Effect of Malus hupehensis leaf extract pretreatment on liver metabolites in carbon tetrachloride-injured mice (HILIC negative-ion LC-MS)

Mice received either Malus hupehensis leaf extract (1.68 g/kg) or saline by daily gavage for ten days, and all were then given carbon tetrachloride intraperitoneally to cause acute liver injury. The leaves are used as a medicinal tea in China and contain the dihydrochalcones phlorizin and phloretin along with other polyphenols. Carbon tetrachloride injures the liver through radicals formed by cytochrome P450 2E1.

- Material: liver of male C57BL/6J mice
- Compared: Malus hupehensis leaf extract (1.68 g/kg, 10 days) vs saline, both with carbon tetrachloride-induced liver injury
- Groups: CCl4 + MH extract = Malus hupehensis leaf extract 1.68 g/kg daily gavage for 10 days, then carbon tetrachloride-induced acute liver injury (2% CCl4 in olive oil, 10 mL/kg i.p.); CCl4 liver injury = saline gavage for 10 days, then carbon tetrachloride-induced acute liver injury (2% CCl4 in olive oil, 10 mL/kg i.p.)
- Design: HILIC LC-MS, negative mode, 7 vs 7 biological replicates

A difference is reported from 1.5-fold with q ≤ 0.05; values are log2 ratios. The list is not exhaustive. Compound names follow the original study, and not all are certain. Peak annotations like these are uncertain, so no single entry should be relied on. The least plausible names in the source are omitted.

Of 134 compounds compared, 6 were higher and 18 lower in “CCl4 + MH extract” than in “CCl4 liver injury”.

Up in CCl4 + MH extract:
- Taurochenodeoxycholic acid [+1.0, 7/7 agree, q=7e-08]
- Malonic acid [+0.9, 7/7 agree, q=0.02]
- Gly-Phe [+0.9, 7/7 agree, q=1e-07]
- Gln-Glu [+0.8, 7/7 agree, q=1e-06]
- Deoxycholic acid [+0.7, 7/7 agree, q=2e-05]
- Tryptophan [+0.7, 7/7 agree, q=1e-07]

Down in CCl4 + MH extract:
- Ophthalmic acid [-2.4, 7/7 agree, q=4e-15]
- LPS 20:4 [-1.6, 7/7 agree, q=0.0001]
- 3-Hydroxybutyric acid [-1.4, 7/7 agree, q=7e-13]
- Citric acid [-1.4, 7/7 agree, q=0.02]
- N-Acetylglutamic acid [-1.2, 7/7 agree, q=2e-12]
- Kynurenic acid [-1.1, 7/7 agree, q=7e-09]
- Lauric acid [-1.0, 7/7 agree, q=1e-06]
- LPS 18:1 [-1.0, 7/7 agree, q=0.001]
- 3-Hydroxy-3-methylglutaric acid [-0.9, 7/7 agree, q=2e-09]
- LPG 18:1 [-0.9, 7/7 agree, q=3e-05]
- LPG 16:0 [-0.9, 7/7 agree, q=3e-09]
- 2-Aminobutyric acid [-0.7, 7/7 agree, q=5e-08]
- LPE 18:2 [-0.7, 7/7 agree, q=0.004]
- Capric acid [-0.7, 7/7 agree, q=2e-06]
- Glutamine [-0.7, 7/7 agree, q=4e-11]
- Docosahexaenoic acid [-0.7, 7/7 agree, q=0.0001]
- Taurocholic acid [-0.7, 7/7 agree, q=7e-07]
- 2-Hydroxybutyric acid [-0.6, 7/7 agree, q=2e-08]

Ophthalmic acid falls most, together with 3-hydroxybutyric acid, citric acid and several lysophospholipids (lysophosphatidylserines, lysophosphatidylglycerols and lysophosphatidylethanolamine). Taurochenodeoxycholic and deoxycholic acid are higher with the extract. Livers of extract-fed mice also carry compounds absorbed from the extract itself.